== Lipid species identified in human monocyte-derived macrophages, uninfected or infected with Mycobacterium tuberculosis ==

Human blood monocytes were selected by CD14 and differentiated into macrophages for six days with GM-CSF, then left uninfected or infected with the virulent Mycobacterium tuberculosis strain H37Rv and harvested at 24 and 72 hours. Lipids were extracted with chloroform and methanol and profiled by reverse-phase liquid chromatography–mass spectrometry in both ion modes. The study asks how host lipid droplets, which store triacylglycerols and cholesteryl esters, take up and redistribute the lipophilic anti-tuberculosis drug bedaquiline. Contrary to the usual view that such droplets sequester lipophilic drugs, it found that they act as a transferable reservoir that passes bedaquiline to the bacteria and enhances its antibacterial effect.

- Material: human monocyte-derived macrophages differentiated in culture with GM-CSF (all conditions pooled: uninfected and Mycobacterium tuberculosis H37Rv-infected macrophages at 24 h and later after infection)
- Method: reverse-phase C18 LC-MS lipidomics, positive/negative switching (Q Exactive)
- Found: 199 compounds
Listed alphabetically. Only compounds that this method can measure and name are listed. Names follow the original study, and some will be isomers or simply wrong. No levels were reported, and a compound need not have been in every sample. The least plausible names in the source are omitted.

- CE 18:1
- CE 22:6
- Cer 34:0;O2
- Cer 34:1;O2
- CL 32:2_34:2
- CL 36:3_36:3
- Coenzyme Q10
- HexCer 34:1;O2
- HexCer 42:1;O2
- LPC O-20:1
- PC 30:1
- PC 31:1
- PC 32:0
- PC 32:1
- PC 32:2
- PC 33:0
- PC 33:2
- PC 34:0
- PC 34:1
- PC 34:2
- PC 34:3
- PC 35:2
- PC 36:1
- PC 36:2
- PC 36:3
- PC 37:2
- PC 38:3
- PC 40:2
- PC 40:3
- PC 40:5
- PC O-32:0
- PC O-32:1
- PC O-34:1
- PC O-34:2
- PC O-34:3
- PC O-36:1
- PC O-36:2
- PC O-38:2
- PC O-38:3
- PC O-38:4
- PC O-38:5
- PC O-40:2
- PC O-40:4
- PC P-32:0
- PC P-32:1
- PC P-34:1
- PC P-34:2
- PC P-36:4
- PC P-38:5
- PC P-40:5
- PE 32:0
- PE 34:1
- PE 34:2
- PE 35:1
- PE 36:2
- PE 38:4
- PE 38:5
- PE 40:3
- PE P-32:1
- PE P-34:1
- PE P-36:1
- PE P-36:2
- PE P-36:3
- PE P-36:4
- PE P-36:5
- PE P-38:3
- PE P-38:4
- PE P-38:5
- PE P-38:6
- PE P-40:4
- PE P-40:5
- PE P-40:6
- PE P-40:7
- PI 34:2
- PI 36:1
- PI 36:2
- PI 38:3
- PI 38:4
- PI 38:5
- PS 32:1
- PS 34:1
- PS 36:2
- SM 34:0
- SM 34:1;O2
- SM 36:1;O2
- SM 40:1;O2
- SM 40:2;O2
- SM 41:2
- SM 42:0
- SM 42:1;O2
- SM 42:2;O2
- SM 42:3;O2
- SM 43:2
- SM 44:2;O2
- Sphingosine
- TG 42:0
- TG 44:0
- TG 44:1
- TG 45:0
- TG 46:0
- TG 46:1
- TG 46:2
- TG 47:0
- TG 47:1
- TG 47:2
- TG 48:0
- TG 48:1
- TG 48:2
- TG 48:3
- TG 49:0
- TG 49:1
- TG 49:2
- TG 49:3
- TG 50:0
- TG 50:1
- TG 50:2
- TG 50:3
- TG 50:4
- TG 50:5
- TG 51:1
- TG 51:2
- TG 51:3
- TG 51:4
- TG 52:0
- TG 52:1
- TG 52:2
- TG 52:3
- TG 52:4
- TG 52:5
- TG 52:6
- TG 52:7
- TG 53:0
- TG 53:1
- TG 53:2
- TG 53:3
- TG 53:4
- TG 53:5
- TG 54:0
- TG 54:1
- TG 54:2
- TG 54:3
- TG 54:4
- TG 54:5
- TG 54:6
- TG 54:7
- TG 54:8
- TG 55:2
- TG 55:3
- TG 55:4
- TG 55:5
- TG 55:6
- TG 55:7
- TG 56:0
- TG 56:1
- TG 56:2
- TG 56:3
- TG 56:4
- TG 56:5
- TG 56:6
- TG 56:7
- TG 56:8
- TG 57:2
- TG 57:3
- TG 57:4
- TG 57:6
- TG 57:7
- TG 57:8
- TG 58:2
- TG 58:3
- TG 58:4
- TG 58:5
- TG 58:6
- TG 58:7
- TG 58:8
- TG 58:9
- TG 60:10
- TG 60:11
- TG 60:3
- TG 60:4
- TG 60:5
- TG 60:6
- TG 60:7
- TG 60:8
- TG 60:9
- TG 62:10
- TG 62:11
- TG 62:12
- TG 62:5
- TG 62:6
- TG 62:7
- TG 62:8
- TG 62:9
- TG O-48:1
- TG O-50:0
- TG O-50:1
- TG O-50:2
- TG O-52:2
- TG O-54:2
- TG O-54:3

Triacylglycerols make up most of the named species, spanning a wide range of chain lengths and unsaturation, together with cholesteryl esters; both are the neutral lipids stored in lipid droplets. Membrane lipids include many ether-linked and plasmalogen phosphatidylcholines and phosphatidylethanolamines, which are common in myeloid cells, as well as sphingomyelins, ceramides, cardiolipins and coenzyme Q10. Infected and uninfected samples are combined, so some species may come partly from the bacteria.